## Chlorophyll a

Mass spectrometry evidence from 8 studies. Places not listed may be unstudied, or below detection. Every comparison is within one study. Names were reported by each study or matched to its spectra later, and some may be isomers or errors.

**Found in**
• seedling (Arabidopsis thaliana); 1 study
• mesophyll cells (Brassica napus); 1 study
• cultured cells (Chaetoceros tenuissimus); 1 study
• cultured cells (Gephyrocapsa oceanica); 1 study
• cultured cells (Microcystis aeruginosa); 1 study
• ovary (Solanum lycopersicum); 1 study
• flower (Vitex negundo); 1 study

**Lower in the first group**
• pollinated vs unpollinated, 2 days after anthesis, wild type — ovaries of Solanum lycopersicum cv. Micro-Tom plants — 1.6x (n=6)
• procera mutant vs wild type, unpollinated, 2 days after anthesis — ovaries of Solanum lycopersicum cv. Micro-Tom plants — 1.6x (n=6)
• 300 m vs 150 m depth — sinking particles (marine snow) collected by net trap in the North Pacific Subtropical Gyre — 3.3x (n=13)